## Polar metabolites in human carotid plaques from asymptomatic stenosis (HILIC LC-MS)

Carotid plaques removed by endarterectomy from patients with carotid stenosis but no recent stroke or transient ischaemic attack were solubilized, equalized by protein content and extracted with methanol. The extracts were profiled by untargeted hydrophilic interaction chromatography coupled to mass spectrometry with alternating ion polarity, and peak heights serve as semi-quantitative values.

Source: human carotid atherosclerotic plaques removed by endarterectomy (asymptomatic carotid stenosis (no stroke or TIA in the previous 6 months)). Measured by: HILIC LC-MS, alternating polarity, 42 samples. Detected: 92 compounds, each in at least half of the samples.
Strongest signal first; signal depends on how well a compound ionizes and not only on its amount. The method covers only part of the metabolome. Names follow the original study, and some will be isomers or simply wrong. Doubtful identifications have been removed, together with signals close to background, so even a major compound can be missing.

rank	name	found_in
1	Choline	42/42
2	Glycerophosphocholine	42/42
3	Betaine	42/42
4	Carnitine	41/42
5	Creatinine	41/42
6	Proline	41/42
7	Leucine	41/42
8	Ketoleucine	42/42
9	LPC 16:0	41/42
10	Hypoxanthine	41/42
11	Nicotinamide	41/42
12	PC 34:1	41/42
13	CAR 2:0	41/42
14	Stachydrine	41/42
15	PC 34:2	41/42
16	LPC 18:0	41/42
17	Phenylalanine	41/42
18	alpha-Tocopherol	42/42
19	Creatine	41/42
20	LPC 18:1	41/42
21	Uric acid	42/42
22	Tyrosine	41/42
23	Arginine	42/42
24	Deoxycarnitine	41/42
25	Taurine	42/42
26	Cholesterol sulfate	42/42
27	Lidocaine	40/42
28	Methionine	41/42
29	Acetaminophen	41/42
30	Adenosine	41/42
31	Inosine	41/42
32	Histidine	42/42
33	Tryptophan	41/42
34	PC 32:1	41/42
35	Glutamic acid	42/42
36	Guanine	41/42
37	Glucose	42/42
38	CAR 3:0	41/42
39	Alanine	41/42
40	Phenylacetylglutamine	40/42
41	Phosphocholine	42/42
42	Pipecolic acid	36/42
43	Hydroxyphenyllactic acid	42/42
44	Threonine	42/42
45	Guanosine	41/42
46	Hippuric acid	42/42
47	Xanthine	42/42
48	LPC 16:1	41/42
49	Uridine	42/42
50	Glutamine	42/42
51	PE 18:0_20:4	42/42
52	2-Hydroxyisocaproic acid	42/42
53	CAR 4:0	41/42
54	4-Pyridoxic acid	42/42
55	Pantothenic acid	40/42
56	Trigonelline	41/42
57	Aspartic acid	42/42
58	Methylhistidine	42/42
59	LPC 17:0	41/42
60	Glycerophosphoric acid	42/42
61	Cer 18:1;O2/16:0	41/42
62	Paraxanthine or Theobromine or Theophylline	41/42
63	Ornithine	42/42
64	Androsterone sulfate	42/42
65	LPC 14:0	41/42
66	Phosphoethanolamine	42/42
67	Serine	42/42
68	N1-Methyl-2-pyridone-5-carboxamide or N1-Methyl-4-pyridone-3-carboxamide	41/42
69	Pseudouridine	42/42
70	CAR 18:1	40/42
71	Citrulline	41/42
72	CAR 12:0	41/42
73	myo-Inositol	42/42
74	Indoxyl sulfate	42/42
75	Asparagine	41/42
76	2-Methylbutyrylcarnitine	41/42
77	Kynurenine	41/42
78	LPE 18:0	42/42
79	LPE 16:0	41/42
80	1-Methyladenosine	41/42
81	N6,N6,N6-Trimethyllysine	42/42
82	4-Hydroxyproline	41/42
83	Caffeine	38/42
84	Ketocholesterol	41/42
85	Guanidoacetic acid	42/42
86	Cystine	42/42
87	CAR 18:2	39/42
88	1-Methylxanthine	40/42
89	Cortisol	40/42
90	LPC P-16:0	42/42
91	AMP	42/42
92	Putrescine	41/42

Choline and its derivatives dominate, with choline and glycerophosphocholine at the top and betaine, phosphocholine and several phosphatidylcholines and lysophosphatidylcholines further down. Lidocaine and acetaminophen are drugs given to patients, lidocaine likely as a local anaesthetic around surgery, rather than endogenous metabolites. Alpha-tocopherol and cholesterol sulfate reflect the lipid-rich nature of plaque.